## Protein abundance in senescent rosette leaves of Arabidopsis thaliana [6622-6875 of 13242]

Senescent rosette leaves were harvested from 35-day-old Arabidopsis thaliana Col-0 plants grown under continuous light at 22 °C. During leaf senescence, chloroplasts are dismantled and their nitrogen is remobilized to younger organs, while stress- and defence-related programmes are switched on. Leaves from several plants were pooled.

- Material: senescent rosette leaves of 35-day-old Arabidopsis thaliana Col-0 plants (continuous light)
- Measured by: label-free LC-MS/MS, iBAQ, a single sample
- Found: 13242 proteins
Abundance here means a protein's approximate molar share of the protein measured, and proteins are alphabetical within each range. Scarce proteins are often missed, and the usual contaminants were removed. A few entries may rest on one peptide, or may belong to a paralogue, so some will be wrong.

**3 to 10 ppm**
- 4CL2, 4-coumarate--CoA ligase 2
- ABCB1, ABC transporter B family member 1
- ABCB29, ABC transporter B family member 29, chloroplastic
- ABCI17, ABC transporter I family member 17
- ABF2, ABSCISIC ACID-INSENSITIVE 5-like protein 5
- ACS10, Probable aminotransferase ACS10
- AIP2, E3 ubiquitin-protein ligase AIP2
- AK2, Aspartokinase 2, chloroplastic
- ALG9, Alpha-1,2-mannosyltransferase ALG9
- ALKBH1C, DNA N(6)-methyladenine demethylase ALKBH1C
- APUM4, Pumilio homolog 4
- ASK9, Shaggy-related protein kinase iota
- At1g01440, (thale cress) hypothetical protein
- At1g05840, Eukaryotic aspartyl protease family protein
- At1g06640, 1-aminocyclopropane-1-carboxylate oxidase homolog 2
- At1g09290, Uncharacterized protein At1g09290
- At1g14820, AT1G14820 protein
- At1g17130, Splicing factor YJU2
- At1g20430, Uncharacterized protein
- At1g35220, FAM91 carboxy-terminus protein
- At1g44160, HSP40/DnaJ peptide-binding protein
- At1g44810, Probable transcription factor At1g44810
- At1g50440, RING/FYVE/PHD zinc finger superfamily protein
- At1g51080, Golgin family A protein
- At1g53050, F8L10.9 protein
- At1g53880, Translation initiation factor eIF2B subunit alpha
- At1g56220, Dormancy-associated protein homolog 3
- At1g63110, AT1G63110 protein
- At1g64390, Endoglucanase 6
- At1g64500, F1N19.7
- At1g64890, Probable folate-biopterin transporter 7
- At1g66900, (thale cress) hypothetical protein
- At1g70180, Sterile alpha motif (SAM) domain-containing protein
- AT1G70480
- AT1G72040
- At2g03690, Ubiquinone biosynthesis protein COQ4 homolog, mitochondrial
- At2g11000, Uncharacterized protein At2g11000
- At2g15900, Sorting nexin-13
- At2g18050, (thale cress) hypothetical protein
- At2g19490, DNA repair protein recA homolog 3, mitochondrial
- At2g20010, Gls protein (DUF810)
- At2g20960, PEARLI 4 protein
- At2g23540, GDSL esterase/lipase At2g23540
- At2g27900, AT2G27900 protein
- At2g29070, At2g29070
- At2g31340, Emb1381
- At2g32640, Uncharacterized protein At2g32640
- At2g38180, GDSL esterase/lipase At2g38180
- At2g38580, Mitochondrial ATP synthase D chain-related protein
- At2g43630, Nucleusenvelope protein
- At2g46560, Uncharacterized protein At2g46560
- At3g02220, Small acidic-like protein
- At3g03120, ADP-ribosylation factor
- At3g03560, Uncharacterized protein
- At3g04650, AT3g04650/F7O18_13
- At3g07565, Myb-like domain-containing protein
- At3g09470, UNC93-like protein 3
- At3g09890, (thale cress) hypothetical protein
- At3g12030, Calcium load-activated calcium channel
- At3g12370, Large ribosomal subunit protein uL10c
- At3g16200, DNA-directed RNA polymerase subunit beta
- At3g18640, Zinc finger CCCH domain-containing protein 38
- At3g19740, P-loop containing nucleoside triphosphate hydrolases superfamily protein
- At3g23540, Serine aminopeptidase S33 domain-containing protein
- At3g26760, Alcohol dehydrogenase-like protein
- At3g26910, AT3G26910 protein
- At3g26960, Pollen Ole e 1 allergen and extensin family protein
- At3g26990, At3g26990
- At3g27325, GPI inositol-deacylase
- At3g28270, UPF0496 protein At3g28270
- AT3G48050
- At3g48460, GDSL esterase/lipase At3g48460
- At3g55600, At3g55600
- At3g56120, tRNA (guanine(37)-N(1))-methyltransferase 1
- At3g61100, NYN domain-containing protein
- At4g00670, At4g00670
- At4g01935, Insulin-induced protein
- At4g01985, Transmembrane protein
- At4g01995, Beta-carotene isomerase D27
- At4g08290, WAT1-related protein At4g08290
- At4g08940, At4g08940
- At4g09760, Probable choline kinase 3
- At4g10430, TMPIT-like protein
- At4g11270, Uncharacterized protein At4g11270
- At4g14360, Probable methyltransferase PMT3
- AT4G17420
- At4g18070, AT4G18070 protein
- At4g19150, Ankyrin repeat family protein
- At4g19390, Uncharacterized protein family (UPF0114)
- At4g24100, Protein kinase domain-containing protein
- At4g24270, RRM domain-containing protein
- At4g25940, Putative clathrin assembly protein At4g25940
- At4g29270, Acid phosphatase
- At4g29530, Thiamine phosphate phosphatase-like protein
- At4g29890, Choline monooxygenase, chloroplastic
- At4g30900, Endonuclease/exonuclease/phosphatase domain-containing protein
- At4g32050, Neurochondrin family protein
- At4g33080, non-specific serine/threonine protein kinase
- At4g37330, Cytochrome P450 like protein
- At4g37820, Transmembrane protein
- At4g38150, Pentatricopeptide repeat-containing protein At4g38150
- At4g39880, Large ribosomal subunit protein uL23m
- At5g06440, AT5G06440 protein
- At5g08500, Transmembrane CLPTM1 family protein
- At5g11240, Uncharacterized protein At5g11240
- At5g19540, Thermosome subunit gamma
- At5g25040, Probable folate-biopterin transporter 5
- At5g25270, Ubiquitin-like superfamily protein
- At5g25930, AT5G25930 protein
- At5g28237, Tryptophan synthase
- At5g35560, UDENN domain-containing protein
- AT5G39600
- At5g40080, Uncharacterized protein
- At5g45020, AT5g45020/K21C13_21
- AT5G45500
- At5g48840, Pantoate--beta-alanine ligase
- At5g49390, Similarity to unknown protein
- At5g52180, Dbj|BAA83359.1
- At5g59530, 1-aminocyclopropane-1-carboxylate oxidase homolog 11
- At5g61450, P-loop containing nucleoside triphosphate hydrolases superfamily protein
- At5g62280, (thale cress) hypothetical protein
- At5g64680, Mediator-associated protein 2
- At5g64830, Programmed cell death protein 2 C-terminal domain-containing protein
- ATG4A, Cysteine protease ATG4a
- ATG5, Autophagy protein 5
- ATJ1, Chaperone protein dnaJ 1, mitochondrial
- ATP23, Mitochondrial inner membrane protease ATP23
- B1L, Protein BYPASS1-LIKE
- BGAL3, Beta-galactosidase 3
- BGLU33, Beta-glucosidase 33
- BRM, ATP-dependent helicase BRM
- BZIP68, bZIP transcription factor 68
- CAMTA4, Calmodulin-binding transcription activator 4
- CAX1, Vacuolar cation/proton exchanger 1
- CBSDUFCH1, Putative DUF21 domain-containing protein At3g13070, chloroplastic
- CCB4, Protein COFACTOR ASSEMBLY OF COMPLEX C SUBUNIT B CCB4, chloroplastic
- CDC48B, Cell division control protein 48 homolog B
- CEL1, Endoglucanase 8
- CIPK3, CBL-interacting serine/threonine-protein kinase 3
- CML9, Calmodulin-like protein 9
- COBL7, COBRA-like protein 7
- CP2, 2-oxoglutarate and iron-dependent oxygenase domain-containing protein CP2
- CPK8, Calcium-dependent protein kinase 8
- CRR6, Protein CHLORORESPIRATORY REDUCTION 6, chloroplastic
- CSTF50, Cleavage stimulation factor subunit 50
- CYCT1-5, Cyclin-T1-5
- CYP21-3, Peptidyl-prolyl cis-trans isomerase CYP21-3, mitochondrial
- CYP23, Peptidyl-prolyl cis-trans isomerase CYP23
- CYP71B12, Cytochrome P450 71B12
- DTX21, Protein DETOXIFICATION 21
- DTX47, Protein DETOXIFICATION 47, chloroplastic
- EBP2, Probable rRNA-processing protein EBP2 homolog
- EDR1, Serine/threonine-protein kinase EDR1
- ELP1, Elongator complex protein 1
- emb1303
- ENGASE2, Cytosolic endo-beta-N-acetylglucosaminidase 2
- ESP4
- FBP1, Folate-binding protein 1
- FLN1, Fructokinase-like 1, chloroplastic
- GAUT10, Probable galacturonosyltransferase 10
- GAUT7, Probable galacturonosyltransferase 7
- GCL1, LanC-like protein GCL1
- GFT1, GDP-fucose transporter 1
- GN, ARF guanine-nucleotide exchange factor GNOM
- GRXC6, Glutaredoxin-C6
- GSTF3, Glutathione S-transferase F3
- GT-2, Trihelix transcription factor GT-2
- GT19, Probable xyloglucan galactosyltransferase GT19
- GTG2, GPCR-type G protein 2
- HDA6, Histone deacetylase 6
- HINT4, Bifunctional adenosine 5'-phosphosulfate phosphorylase/adenylylsulfatase HINT4
- HIPP13, Heavy metal-associated isoprenylated plant protein 13
- HISN5B, Imidazoleglycerol-phosphate dehydratase 2, chloroplastic
- HMGB3, High mobility group B protein 3
- IAA14, Auxin-responsive protein IAA14
- INO80, Chromatin-remodeling ATPase INO80
- LSM3A, Sm-like protein LSM3A
- MAN6, Mannan endo-1,4-beta-mannosidase 6
- MBF1A, Multiprotein-bridging factor 1a
- MDC12.19, Protein GET4
- MED20A, Mediator of RNA polymerase II transcription subunit 20a
- MED25, Mediator of RNA polymerase II transcription subunit 25
- MES18, Methylesterase 18
- MOS1, Protein MODIFIER OF SNC1 1
- MTP1, Metal tolerance protein 1
- MTP12, Metal tolerance protein 12
- MURE, UDP-N-acetylmuramoyl-L-alanyl-D-glutamate--2,6-diaminopimelate ligase MurE homolog, chloroplastic
- NDL2, Protein NDL2
- NHL8
- NIA1, Nitrate reductase [NADH] 1
- NOA1, NO-associated protein 1, chloroplastic/mitochondrial
- NOP2A, 25S rRNA (cytosine-C(5))-methyltransferase NOP2A
- NPF8.4, Protein NRT1/ PTR FAMILY 8.4
- NRPA1, DNA-directed RNA polymerase I subunit 1
- NYC1, Probable chlorophyll(ide) b reductase NYC1, chloroplastic
- OFUT24, O-fucosyltransferase 24
- ORP1C, Oxysterol-binding protein-related protein 1C
- P5CSA, Delta-1-pyrroline-5-carboxylate synthase A
- PAO5, Probable polyamine oxidase 5
- PCO5, Plant cysteine oxidase 5
- PDS5E, Sister chromatid cohesion protein PDS5 homolog E
- PER10, Peroxidase 10
- PES, Pescadillo homolog
- PIMT2, Protein-L-isoaspartate O-methyltransferase 2
- PLMT, Phosphatidyl-N-methylethanolamine N-methyltransferase
- PME46, Probable pectinesterase/pectinesterase inhibitor 46
- PMEI7, Pectinesterase inhibitor 7
- POT11, Potassium transporter 11
- PPC3, Phosphoenolpyruvate carboxylase 3
- PRP40C, Pre-mRNA-processing protein 40C
- PTAC14, Protein PLASTID TRANSCRIPTIONALLY ACTIVE 14
- PTAC2, Pentatricopeptide repeat-containing protein At1g74850, chloroplastic
- PUB39, U-box domain-containing protein 39
- RABA4B, Ras-related protein RABA4b
- RABG3D, Ras-related protein RABG3d
- RBR1, Retinoblastoma-related protein 1
- RCF3, RNA-binding KH domain-containing protein RCF3
- RDM4, RNA-directed DNA methylation 4
- RER1A, Protein RER1A
- RER6, Protein RETICULATA-RELATED 6, chloroplastic
- RFC5, Replication factor C subunit 5
- RIBF2, FAD synthetase 2, chloroplastic
- RPL10AC, Large ribosomal subunit protein uL1x
- RPS25D, Small ribosomal subunit protein eS25x
- RRP44A, Exosome complex exonuclease RRP44 homolog A
- RRP45B, Exosome complex component RRP45B
- RS31, Serine/arginine-rich splicing factor RS31
- SAC4, Phosphoinositide phosphatase SAC4
- SAC5, Phosphoinositide phosphatase SAC5
- SAL4, Probable 3'(2'),5'-bisphosphate nucleotidase 4
- SBT2.2, Subtilisin-like protease SBT2.2
- SCO2, Protein disulfide-isomerase SCO2
- SCPL13, Serine carboxypeptidase-like 13
- SKS1, Monocopper oxidase-like protein SKS1
- SPL1, Squamosa promoter-binding-like protein 1
- SPL2, E3 ubiquitin-protein ligase SPL2
- STP4, Sugar transport protein 4
- SUVH3, Histone-lysine N-methyltransferase, H3 lysine-9 specific SUVH3
- TBL9, Protein trichome birefringence-like 9
- THO2, THO complex subunit 2
- TOM3, Tobamovirus multiplication protein 3
- TPK2, Thiamine pyrophosphokinase 2
- TYRAAT1, Arogenate dehydrogenase 1, chloroplastic
- UBC16, Probable ubiquitin-conjugating enzyme E2 16
- UGD4, UDP-glucose 6-dehydrogenase 4
- UGT73C6, UDP-glycosyltransferase 73C6
- UPL4, E3 ubiquitin-protein ligase UPL4
- VIP4, Protein LEO1 homolog
- VPS20.1, Vacuolar protein sorting-associated protein 20 homolog 1
- VPS28-1, Vacuolar protein sorting-associated protein 28 homolog 1
- VPS32.1, Vacuolar protein sorting-associated protein 32 homolog 1
- WRKY57, Probable WRKY transcription factor 57
- XYN2, Endo-1,4-beta-xylanase 2
- YCF54, Protein YCF54, chloroplastic